# Oxindolylalanine

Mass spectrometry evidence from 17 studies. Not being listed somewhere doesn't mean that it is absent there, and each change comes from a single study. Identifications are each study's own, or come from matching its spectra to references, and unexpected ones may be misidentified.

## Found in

  blood plasma (Homo sapiens): 4 studies
  blood serum (Mus musculus): 3 studies
  blood serum (Homo sapiens): 2 studies
  urine (Homo sapiens): 1 study
  colostrum (Homo sapiens): 1 study
  skin (Homo sapiens): 1 study
  patient-derived xenograft tumor (Homo sapiens with Mus musculus): 1 study
  breast tumor (Homo sapiens): 1 study
  glioblastoma xenograft (Homo sapiens with Mus musculus): 1 study
  MSIE cells (Mus musculus): 1 study
  gastrocnemius muscle (Mus musculus): 1 study
  blood plasma (Mus musculus): 1 study
  placenta (Mus musculus): 1 study
  fetal serum (Mus musculus): 1 study
  striatum (Mus musculus): 1 study
  brain (Mus musculus): 1 study
  liver (Mus musculus): 1 study
  feces (Mus musculus): 1 study
  blood serum (Sus scrofa): 1 study

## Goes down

  after maximal exercise vs at rest, endurance athletes — venous blood serum of healthy adult men — 1.5× (n=11)
  after maximal exercise vs at rest, natural bodybuilders — venous blood serum of healthy adult men — 1.9× (n=9)
  after maximal exercise vs at rest, sprinters — venous blood serum of healthy adult men — 2.2× (n=8)
  antibiotic treatment vs untreated — feces of female C57BL/6J mice — 1.7× (n=8)